# Lipids and acylcarnitines annotated in human serum from septic patients and healthy controls

Peripheral venous blood was drawn from adults with sepsis and from healthy volunteers. The serum was cleared of proteins with cold methanol and surveyed by untargeted liquid chromatography–high-resolution mass spectrometry. Sepsis is a dysregulated host response to infection, and this survey was part of a study of how lipid metabolism is disturbed in it. This page lists compounds annotated across all samples together, without amounts.

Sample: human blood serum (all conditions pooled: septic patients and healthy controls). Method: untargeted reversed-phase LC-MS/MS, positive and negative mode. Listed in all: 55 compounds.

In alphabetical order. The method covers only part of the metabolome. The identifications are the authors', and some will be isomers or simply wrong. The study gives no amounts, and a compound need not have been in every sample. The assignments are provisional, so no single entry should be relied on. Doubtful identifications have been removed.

* 2-Aminobutyric acid
* CAR 10:0
* CAR 10:1
* CAR 12:0
* CAR 12:1
* CAR 14:0
* CAR 14:1
* CAR 14:2
* CAR 16:0
* CAR 16:1
* CAR 18:1
* CAR 18:2
* CAR 4:0
* CAR 5:0
* CAR 6:0
* Cer 18:1;O2/18:0
* FA 20:1
* FA 20:3
* FA 20:4
* FA 22:4
* FA 22:5
* FA 22:6
* Heptadecanoic acid
* HexCer 18:1;O2/16:0
* LPA 18:1
* LPA 18:2
* LPA 20:4
* LPC 14:0
* LPC 16:0
* LPC 16:1
* LPC 18:0
* LPC 18:1
* LPC 20:4
* LPC 20:5
* LPC 22:5
* LPE 16:0
* LPE 16:1
* LPE 18:1
* LPE 18:2
* LPE 20:4
* LPI 16:0
* LPI 18:0
* LPI 18:1
* LPI 18:2
* PC 16:0_18:1
* PC O-16:0_20:4
* PE 16:0_18:2
* PE 18:1_18:2
* PE 18:1_22:6
* PI 16:0_18:1
* PI 16:0_18:2
* PI 16:0_20:4
* PI 18:0_20:4
* PI 18:1_18:2
* PI 18:1_20:4

The list is dominated by lipid classes: short- to long-chain acylcarnitines, free polyunsaturated fatty acids such as arachidonic and docosahexaenoic acid, and many lysophospholipids (LPC, LPE, LPI and LPA) alongside intact PC, PE and PI species. Acylcarnitines carry fatty acids into mitochondria for beta-oxidation, and lysophospholipids are produced when phospholipases act on membrane and lipoprotein phospholipids. Because patients and controls are pooled, the list says nothing about which compounds differ with sepsis.